== PI 18:1_20:4 ==

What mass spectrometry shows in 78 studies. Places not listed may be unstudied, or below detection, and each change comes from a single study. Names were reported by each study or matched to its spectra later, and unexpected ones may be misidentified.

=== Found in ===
  blood serum (Mus musculus); 8 studies
  liver (Mus musculus); 6 studies
  heart (Mus musculus); 6 studies
  blood serum (Homo sapiens); 4 studies
  blood plasma (Homo sapiens); 4 studies
  brain (Mus musculus); 3 studies
  skeletal muscle (Mus musculus); 2 studies
  liver (Canis lupus familiaris); 1 study
  CHO-K1 cells (Cricetulus griseus); 1 study
  blood (Homo sapiens); 1 study
  CEM-T4 cells (Homo sapiens); 1 study
  Jurkat cells (Homo sapiens); 1 study
  MOLT-4 cells (Homo sapiens); 1 study
  ED cells (Homo sapiens); 1 study
  MT-4 cells (Homo sapiens); 1 study
  TL-Om1 cells (Homo sapiens); 1 study
  breast cancer xenograft (Homo sapiens with Mus musculus); 1 study
  breast cancer xenograft (Homo sapiens with Mus musculus with Gallus gallus); 1 study
  LIM1215 cells (Homo sapiens); 1 study
  platelets (Homo sapiens); 1 study
  NCI-H460 cells (Homo sapiens); 1 study
  HEC-1-B cells (Homo sapiens); 1 study
  tear fluid (Homo sapiens); 1 study
  786-O xenograft tumor (Homo sapiens with Mus musculus); 1 study
  kidney (Homo sapiens); 1 study
  cortical organoids (Homo sapiens); 1 study
  SH-SY5Y cells (Homo sapiens); 1 study
  Ramos cells (Homo sapiens); 1 study
  saliva (Homo sapiens); 1 study
  urine (Homo sapiens); 1 study
  meningioma (Homo sapiens); 1 study
  HepG2 cells (Homo sapiens); 1 study
  OVCAR-8 cells (Homo sapiens); 1 study
  786-O cells (Homo sapiens); 1 study
  cerebral cortex (Homo sapiens); 1 study
  PANC-1 cells (Homo sapiens); 1 study
  SW1990 cells (Homo sapiens); 1 study
  colon (Macaca fascicularis); 1 study
  bone marrow-derived dendritic cells (Mus musculus); 1 study
  EO771 cells (Mus musculus); 1 study
  medial prefrontal cortex (Mus musculus); 1 study
  skin wound (Mus musculus); 1 study
  spleen B cells (Mus musculus); 1 study
  blood plasma (Mus musculus); 1 study
  skin (Mus musculus); 1 study
  inguinal white adipose tissue (Mus musculus); 1 study
  tear fluid (Mus musculus); 1 study
  colon (Mus musculus); 1 study
  C2C12 cells (Mus musculus); 1 study
  hepatocytes (Mus musculus); 1 study
  liver tumor (Mus musculus); 1 study
  subcutaneous adipose tissue (Mus musculus); 1 study
  epididymal white adipose tissue (Mus musculus); 1 study
  visceral white adipose tissue (Mus musculus); 1 study
  embryonic stem cells (Mus musculus); 1 study
  kidney (Mus musculus); 1 study
  bone marrow-derived megakaryocytes (Mus musculus); 1 study
  megakaryocytes (Mus musculus); 1 study
  cerebral cortex (Mus musculus); 1 study
  macrophages (Mus musculus); 1 study
  retina (Mus musculus); 1 study
  hippocampus (Mus musculus); 1 study
  blood serum (Rattus norvegicus); 1 study
  backfat (Sus scrofa); 1 study
  blood serum (Sus scrofa); 1 study
  heart (Sus scrofa); 1 study
  liver (Sus scrofa); 1 study
  blubber (Tursiops truncatus); 1 study

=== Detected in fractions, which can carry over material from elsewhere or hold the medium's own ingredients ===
  brain, synaptic junctions (Mus musculus); 1 study
  brain, crude synaptosomal fraction (Rattus norvegicus); 1 study
  brain, synaptosomes (Rattus norvegicus); 1 study
  brain, synaptic junctions (Rattus norvegicus); 1 study

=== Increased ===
  citrate blood plasma from adults; critical vs non-critical COVID-19: 1.8x (n=18)
  megakaryocytes differentiated in culture with thrombopoietin from bone marrow cells of C57BL/6J mice; day 7 vs day 1 of megakaryocyte differentiation: 1.7x (n=3)
  liver of male ICR mice; high-fat diet vs control diet: 2.5x (n=6)
  biofilm-infected diabetic skin wound tissue of C57BL/6J mice; Rhein hydrogel vs vehicle: 2.2x (n=3)
  human tear fluid collected on Schirmer strips; dry eye disease vs healthy: 1.8x (n=3)

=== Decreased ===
  SV40 large T-immortalized mouse embryonic fibroblasts; TOFA plus erastin vs erastin alone (8 h): 1.5x (n=3)
  mouse EO771 breast cancer cells; palmitoleic acid (5 µM, 2 days) vs DMSO: 2.2x (n=3)
  megakaryocytes from bone marrow of C57BL/6J mice; day 7 thrombopoietin culture vs freshly isolated day 0: 6x (n=3)
  human OVCAR-8 ovarian carcinoma cells; MMD knockout vs non-targeting control: 1.6x (n=3)
  human OVCAR-8 ovarian carcinoma cells; MBOAT7 sgRNA vs non-targeting sgRNA, both with empty vector: 2.9x (n=3)
  human Ramos Burkitt lymphoma cells; oligomycin (1 µM overnight) vs untreated, wild type: 2.2x (n=4)